**Metabolites annotated in human calcified aortic valve leaflets (reverse-phase LC-MS, positive ion mode)**

Aortic valve leaflets explanted at valve replacement surgery from patients with mild to severe calcific aortic valve stenosis were cryo-milled and extracted with cold methanol, acetonitrile and water. Extracts were run on reverse-phase liquid chromatography coupled to ion mobility time-of-flight mass spectrometry in positive ion mode. Lipid accumulation in the valve cusps is a feature of this disease.

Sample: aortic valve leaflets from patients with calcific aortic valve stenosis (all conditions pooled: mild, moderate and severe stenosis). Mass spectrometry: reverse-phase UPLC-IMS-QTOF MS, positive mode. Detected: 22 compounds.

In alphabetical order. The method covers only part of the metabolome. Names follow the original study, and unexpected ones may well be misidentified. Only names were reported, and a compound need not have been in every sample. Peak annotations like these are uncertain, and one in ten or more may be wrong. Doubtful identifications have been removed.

- Cer 18:1;O2/16:0
- DG 16:0_20:4
- LPC 14:0
- LPC 16:0
- LPC 16:1
- LPC 18:0
- LPC 18:1
- LPC 18:2
- LPC 18:3
- LPC 20:3
- LPC 20:4
- LPC 20:5
- LPC 22:5
- LPC 22:6
- LPC O-18:0
- LPC O-18:1
- LPE 18:0
- LPE 18:1
- LPE 18:2
- LPE 22:6
- LPI 18:0
- SM 18:1;O2/14:0

Lysophosphatidylcholines with saturated, monounsaturated and polyunsaturated chains up to 22:6 make up most of the list, together with lysophosphatidylethanolamines, a lysophosphatidylinositol, a ceramide, a sphingomyelin and a diacylglycerol. Lipid names were assigned from accurate mass and predicted fragmentation, so chain positions are not resolved.